**Epicatechin gallate**

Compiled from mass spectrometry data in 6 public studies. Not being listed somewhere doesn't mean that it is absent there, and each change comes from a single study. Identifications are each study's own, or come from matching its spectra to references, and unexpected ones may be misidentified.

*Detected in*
• leaf (Camellia sinensis) | 1 study
• tea infusion (Camellia sinensis) | 1 study
• leaf (Vitis vinifera) | 1 study
• wine (Vitis vinifera) | 1 study
• cane (Vitis vinifera) | 1 study
• berry (Vitis vinifera) | 1 study